**Lipids identified in neonatal mouse cortex tissue and dissociated cells by reversed-phase positive-mode lipidomics**

Cortex from postnatal day 2 mice, including mice lacking Slc7a5 in neurons, was analysed as snap-frozen tissue and as papain-dissociated cells. Slc7a5 imports large neutral amino acids, and the study links its loss to changes in brain lipid metabolism. Lipids were separated by reversed-phase chromatography and detected in positive ion mode, and identified species are listed without amounts.

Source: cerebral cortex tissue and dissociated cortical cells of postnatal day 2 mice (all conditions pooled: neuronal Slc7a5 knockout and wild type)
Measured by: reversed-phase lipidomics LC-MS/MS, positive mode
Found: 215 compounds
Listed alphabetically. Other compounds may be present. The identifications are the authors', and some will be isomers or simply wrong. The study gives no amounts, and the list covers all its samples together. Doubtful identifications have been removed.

AMP
BMP 22:6_22:6
CAR 10:0
CAR 12:0
CAR 14:0
CAR 14:1
CAR 16:0
CAR 16:1
CAR 18:0
CAR 18:1
CAR 18:2
CAR 20:4
CAR 4:0
CAR 5:0
CAR 6:0
CAR 8:0
CE 20:4
CE 22:6
Cer 18:0;O2/18:0
Cer 18:1;O2/16:0
Cer 18:1;O2/18:0
Cer 18:1;O2/20:0
Cer 18:1;O2/22:0
Cer 18:1;O2/24:0
Cer 18:1;O2/24:1
CL 34:2_36:2
CL 36:2_36:2
CL 68:4
CL 72:8
Coenzyme Q9
DG 16:0_16:0
DG 16:0_18:0
DG 16:0_18:1
DG 16:0_18:2
DG 16:0_20:4
DG 16:0_22:6
DG 18:0_18:1
DG 18:0_20:4
DG 18:0_22:6
DG 18:1_18:1
DG 32:1
DG 36:4
DG 38:4
Glutathione disulfide
HexCer 18:1;O2/16:0
HexCer 18:1;O2/18:0
HexCer 18:1;O2/22:0
HexCer 18:1;O2/24:0
HexCer 18:1;O2/24:1
LPC 14:0
LPC 16:0
LPC 16:1
LPC 18:0
LPC 18:1
LPC 18:2
LPC 20:3
LPC 20:4
LPC 22:4
LPC 22:5
LPC 22:6
LPC O-16:0
LPE 16:0
LPE 18:0
LPE 20:4
LPE 22:6
NAD+
Palmitoylethanolamide
PC 16:0_16:0
PC 16:0_16:1
PC 16:0_18:0
PC 16:0_18:1
PC 16:0_20:3
PC 16:0_20:4
PC 16:0_22:5
PC 16:0_22:6
PC 16:1_18:1
PC 18:0_18:1
PC 18:0_20:4
PC 18:0_22:5
PC 18:1_18:1
PC 18:1_20:4
PC 18:1_22:6
PC 30:0
PC 32:0
PC 32:1
PC 32:2
PC 34:0
PC 34:1
PC 34:2
PC 36:3
PC 36:4
PC 36:5
PC 38:3
PC 38:5
PC 40:4
PC 40:5
PC 40:6
PC 44:12
PC O-32:0
PC O-32:1
PC O-34:1
PC O-34:2
PC O-36:2
PC O-36:4
PC O-36:5
PC O-38:4
PC O-38:5
PC O-38:6
PE 16:0_18:0
PE 16:0_18:1
PE 16:0_18:2
PE 16:0_20:3
PE 16:0_22:5
PE 18:0_18:1
PE 18:0_20:3
PE 18:0_20:4
PE 18:0_22:4
PE 18:0_22:5
PE 18:1_18:1
PE 32:1
PE 34:2
PE 36:3
PE 36:4
PE 36:5
PE 38:5
PE 38:6
PE 40:5
PE 40:6
PE 40:7
PE P-16:0_18:1
PE P-16:0_18:2
PE P-16:0_20:3
PE P-16:0_20:4
PE P-16:0_22:5
PE P-16:0_22:6
PE P-18:0_16:0
PE P-18:0_18:1
PE P-18:0_20:3
PE P-18:0_20:4
PE P-18:0_22:4
PE P-18:0_22:6
PE P-18:1_18:1
PE P-18:1_20:4
PE P-18:1_22:5
PE P-18:1_22:6
PE P-32:0
PE P-32:1
PE P-36:2
PE P-36:3
PE P-36:4
PE P-38:3
PE P-38:4
PE P-38:5
PE P-38:6
PE P-40:4
PE P-40:5
PE P-40:6
PE P-40:7
PI 34:2
PI 36:4
PI 38:3
PI 38:4
PI 38:5
PI 38:6
PI 40:4
PI 40:5
PI 40:6
PS 36:4
PS 38:4
PS 38:5
PS 38:6
PS 40:4
PS 40:5
PS 40:6
PS 40:7
PS 42:4
PS 42:5
PS 42:6
SM 18:1;O2/16:0
SM 18:1;O2/18:0
SM 18:1;O2/20:0
SM 18:1;O2/22:0
SM 18:1;O2/24:0
SM 18:1;O2/24:1
SM 34:0;O2
SM 34:2;O2
SM 36:0;O2
SM 36:2;O2
SM 40:2;2O
ST 27:1;O
Stearoyl ethanolamide
TG 14:0_16:0_16:0
TG 14:0_16:0_16:1
TG 14:0_16:0_18:1
TG 14:0_16:1_18:1
TG 14:0_18:1_18:2
TG 16:0_16:0_16:0
TG 16:0_16:0_18:0
TG 16:0_16:0_18:1
TG 16:0_16:1_18:1
TG 16:0_18:0_18:1
TG 16:0_18:1_18:1
TG 16:0_18:1_18:2
TG 16:0_18:2_18:2
TG 18:0_18:1_18:1
TG 18:0_18:1_18:2
TG 18:1_18:1_18:2
TG 52:4
TG 54:1
TG 54:4
TG 54:5
TG 54:6
TG 56:6
TG 56:7
TG 56:8

Many ethanolamine plasmalogens (PE P-) and ether-linked phosphatidylcholines appear, many of them carrying arachidonic (20:4) or docosahexaenoic (22:6) chains typical of neural membranes. Ceramides, hexosylceramides and sphingomyelins with chains up to 24 carbons are present, as are coenzyme Q9 and cardiolipins. Triacylglycerols were also detected.